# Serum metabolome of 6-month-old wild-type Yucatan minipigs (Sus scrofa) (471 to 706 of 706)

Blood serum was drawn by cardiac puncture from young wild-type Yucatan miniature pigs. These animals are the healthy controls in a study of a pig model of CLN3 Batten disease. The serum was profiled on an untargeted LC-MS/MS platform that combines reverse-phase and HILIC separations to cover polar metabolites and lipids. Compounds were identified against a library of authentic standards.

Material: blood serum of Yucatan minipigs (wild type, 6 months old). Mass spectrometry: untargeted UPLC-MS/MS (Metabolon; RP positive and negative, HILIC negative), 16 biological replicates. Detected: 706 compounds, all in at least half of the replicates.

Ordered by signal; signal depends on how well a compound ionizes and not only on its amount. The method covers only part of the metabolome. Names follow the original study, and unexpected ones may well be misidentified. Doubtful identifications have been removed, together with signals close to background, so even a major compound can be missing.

471. PI 16:0_18:2
472. N-Formylanthranilic acid
473. Stearoylcholine (tentative)
474. Picolinic acid
475. N-Acetyl-2-aminoadipic acid
476. Thioproline
477. 6-Bromotryptophan
478. Palmitoylcholine
479. Cer 35:1;O2 (tentative)
480. FA 22:1
481. Mevalonic acid
482. FA 16:2
483. N-Acetylisoleucine
484. SM 39:2;O2 (tentative)
485. Hypotaurine
486. Tridecenedioic acid (tentative)
487. LacCer 18:1;O2/16:0
488. Undecanedioic acid
489. Methyl phosphate
490. N-Acetylglutamine
491. N2,N2-Dimethylguanosine
492. Arachidonoylcholine
493. Epiandrosterone glucuronide [seen in 8 of 16]
494. PS 18:0_18:1 [seen in 15 of 16]
495. SM 18:2;O2/18:1 (tentative)
496. 3-Hydroxyhippuric acid
497. 1-Methylinosine
498. Pantoic acid
499. Phenylpyruvic acid
500. 2-Aminooctanoic acid
501. Heptadecanedioic acid
502. PE P-16:0/20:4 (tentative)
503. N-Acetylhistamine [seen in 15 of 16]
504. Phenylacetic acid
505. O-Sulfotyrosine
506. Carboxyethyl-GABA
507. N-Formylmethionine
508. CAR 18:0
509. PI 16:0_20:4 (tentative)
510. 4-Hydroxyphenylpyruvic acid
511. Xylose
512. N,N-Dimethyl-5-aminovaleric acid
513. CAR 16:0
514. N-Acetylmethionine
515. Hydroquinone sulfate
516. gamma-Glu-Cit (tentative)
517. Oleoylcholine
518. FA 22:2
519. CAR 4:0;OH
520. LPE P-16:0 (tentative)
521. 1-Methyladenine [seen in 14 of 16]
522. N-Acetylkynurenine
523. N-Acetylleucine
524. Dihydroorotic acid
525. Glycerophosphoserine (tentative)
526. PC P-16:0/16:1 (tentative)
527. LPI 18:2 (tentative)
528. PC 14:0_20:4 (tentative) [seen in 15 of 16]
529. N-Acetylphenylalanine
530. 3-Methylcytidine
531. DG 18:1_20:4 (tentative) [seen in 13 of 16]
532. N-Acetyl-beta-alanine
533. cis-3,4-Methyleneheptanoylglycine
534. Sedoheptulose
535. 3-Methylglutaric acid or 2-Methylglutaric acid [seen in 15 of 16]
536. LPI 20:4 (tentative)
537. CAR 18:1
538. Glycitein glucuronide (tentative) [seen in 15 of 16]
539. Oxindole-3-acetic acid
540. SM 38:0;O2 (tentative)
541. Cysteinesulfinic acid
542. N-Oleoylglycine [seen in 15 of 16]
543. MG 20:4
544. Indolepropionylglycine
545. PE 18:2_20:4 (tentative)
546. 7-Ketolithocholic acid [seen in 14 of 16]
547. Orotidine
548. PI 16:0_18:1 (tentative)
549. Cholesterol sulfate
550. LPC 24:0
551. Sucrose [seen in 13 of 16]
552. Ribitol
553. Campesterol [seen in 15 of 16]
554. 5-Hydroxyhexanoic acid [seen in 15 of 16]
555. FA 12:1;DC (tentative) [seen in 13 of 16]
556. 2-Oxobutanoic acid [seen in 8 of 16]
557. Argininosuccinic acid
558. 2-Methylbutyrylglycine
559. 1-Carboxyethylvaline
560. Phenylpropionylglycine
561. PC 16:1_18:3 (tentative)
562. Biliverdin [seen in 15 of 16]
563. Dihydrothymine [seen in 13 of 16]
564. 4-Methylcatechol sulfate
565. Tiglylcarnitine [seen in 14 of 16]
566. 2'-O-Methyluridine
567. FA 14:2 (tentative)
568. CAR 18:2 (tentative)
569. Salicyluric acid
570. N-Acetylvaline
571. Sphinganine 1-phosphate
572. N-Acetylcitrulline [seen in 14 of 16]
573. Taurochenodeoxycholic acid [seen in 15 of 16]
574. Cys-Gly
575. Sphinganine
576. 3-Methyladipic acid [seen in 13 of 16]
577. 2-Methylguanosine
578. Methyl glucopyranoside
579. SM 18:0;O2/14:0 (tentative)
580. Xanthosine
581. Glycolithocholic acid [seen in 15 of 16]
582. 2-Methoxyhydroquinone sulfate [seen in 14 of 16]
583. Bilirubin (tentative) [seen in 15 of 16]
584. Isocaproic acid [seen in 11 of 16]
585. 3-Hydroxyphenylacetylglycine
586. 1-Carboxyethylphenylalanine
587. 3-Hydroxydodecanedioic acid (tentative)
588. N-Acetylmethionine sulfoxide
589. N-Acetylcadaverine [seen in 9 of 16]
590. SM 38:3;O2 (tentative) [seen in 15 of 16]
591. LPS 18:1
592. LPE 18:0 (tentative)
593. N4-Acetylcytidine
594. N-Acetylhistidine
595. SM 18:0;O2/22:0 (tentative) [seen in 14 of 16]
596. PE 16:0_22:6 (tentative) [seen in 11 of 16]
597. CAR 6:0
598. SM 32:2;O2 (tentative)
599. 2-Furoylglycine
600. Cortisol
601. 1-Carboxyethylleucine
602. 2-Hydroxybehenic acid
603. N-Acetyl-1-methylhistidine (tentative) [seen in 15 of 16]
604. N-Palmitoylglycine
605. Gly-Leu
606. LPI 18:1
607. Cortisone [seen in 14 of 16]
608. LPI 16:0
609. Ile-Gly
610. Thyroxine
611. o-Cresol sulfate [seen in 14 of 16]
612. MG 18:3 [seen in 14 of 16]
613. Genistein [seen in 13 of 16]
614. Oleoyl ethanolamide
615. S-Adenosylhomocysteine
616. LPE P-18:1 (tentative)
617. Nicotinamide riboside
618. 3-Hydroxyoctanoic acid [seen in 15 of 16]
619. 3-Ureidoisobutyric acid
620. CAR 14:1 (tentative)
621. Leu-Gly [seen in 9 of 16]
622. Hexanoylglycine [seen in 14 of 16]
623. 4-Hydroxyphenylacetic acid
624. AMP
625. Phenylacetylalanine [seen in 15 of 16]
626. beta-Citrylglutamic acid [seen in 15 of 16]
627. Daidzein [seen in 13 of 16]
628. Cyclo(Pro-Hyp) (tentative) [seen in 12 of 16]
629. CAR 10:0
630. Val-Gly [seen in 15 of 16]
631. CAR 12:0
632. Daidzein sulfate [seen in 14 of 16]
633. Val-Gln [seen in 15 of 16]
634. LPA 16:0
635. N6-Carbamoylthreonyladenosine
636. 4-Acetylphenol sulfate [seen in 14 of 16]
637. Guaiacol sulfate [seen in 12 of 16]
638. 3-Hydroxyhexanoic acid [seen in 14 of 16]
639. Vanillylmandelic acid
640. Taurohyocholic acid (tentative) [seen in 11 of 16]
641. 5-Methyluridine
642. Isocaproylglycine [seen in 14 of 16]
643. Hydantoin-5-propionic acid
644. Retinal
645. Glycerophosphoinositol (tentative)
646. MG 20:3
647. LPG 18:2 (tentative)
648. LPG 18:1 (tentative) [seen in 13 of 16]
649. Indoleacrylic acid
650. PS 18:0_20:4 [seen in 9 of 16]
651. N-Acetylcarnosine
652. 3-Hydroxydecanoic acid [seen in 15 of 16]
653. Phenylacetylcarnitine [seen in 14 of 16]
654. N-Acetyltyrosine
655. Picolinoylglycine
656. CAR 14:0 [seen in 11 of 16]
657. Sulfolithocholylglycine (tentative) [seen in 13 of 16]
658. Phosphocreatine
659. 2-Aminophenol sulfate [seen in 14 of 16]
660. 2-Hydroxyeicosanoic acid (tentative)
661. Cyclo(Leu-Pro) [seen in 12 of 16]
662. CAR 10:1 [seen in 14 of 16]
663. 4-Ethylcatechol sulfate [seen in 10 of 16]
664. Phe-Hyp (tentative) [seen in 15 of 16]
665. Genistein sulfate (tentative) [seen in 12 of 16]
666. Succinyladenosine
667. 9,10-DiHOME sulfate
668. Deoxyinosine
669. gamma-Glu-Trp
670. Vanillactic acid
671. Linoleoylglycine
672. N-Palmitoyl serine [seen in 15 of 16]
673. CAR 8:0 [seen in 15 of 16]
674. N2-Acetyl-N6-methyllysine [seen in 13 of 16]
675. N2,N5-Diacetylornithine
676. N2-Acetyllysine
677. 1-Carboxyethylisoleucine
678. N-Carbamoylvaline
679. N6-Methyladenosine [seen in 14 of 16]
680. LPG 16:0 (tentative)
681. 3-(3-Amino-3-carboxypropyl)uridine (tentative)
682. N-Acetylaspartylglutamic acid [seen in 15 of 16]
683. Gentisic acid [seen in 8 of 16]
684. CMP [seen in 12 of 16]
685. Indole-3-carboxylic acid [seen in 15 of 16]
686. LPS 18:0 (tentative) [seen in 10 of 16]
687. Dihydroferulic acid [seen in 10 of 16]
688. 3-(3-Hydroxyphenyl)propanoic acid [seen in 10 of 16]
689. 11beta-Hydroxyandrosterone 3-glucuronide [seen in 14 of 16]
690. 3beta-Hydroxy-5-cholestenoic acid [seen in 12 of 16]
691. Ursodeoxycholic acid [seen in 9 of 16]
692. Tetradecadienedioic acid (tentative) [seen in 9 of 16]
693. Hydroxytrimethyllysine (tentative) [seen in 8 of 16]
694. FA 16:3 [seen in 15 of 16]
695. 1-Carboxyethyltyrosine [seen in 13 of 16]
696. CAR 16:1 (tentative) [seen in 10 of 16]
697. Deoxyguanosine [seen in 15 of 16]
698. Kynurenic acid [seen in 11 of 16]
699. Glycocholenic acid sulfate (tentative) [seen in 12 of 16]
700. Equol sulfate [seen in 11 of 16]
701. FA 10:1 (tentative) [seen in 9 of 16]
702. N-Oleoyl serine [seen in 11 of 16]
703. N2,N6-Diacetyllysine [seen in 12 of 16]
704. 11beta-Hydroxyetiocholanolone glucuronide (tentative) [seen in 10 of 16]
705. Glycitein sulfate [seen in 8 of 16]
706. 7-Ketodeoxycholic acid [seen in 8 of 16]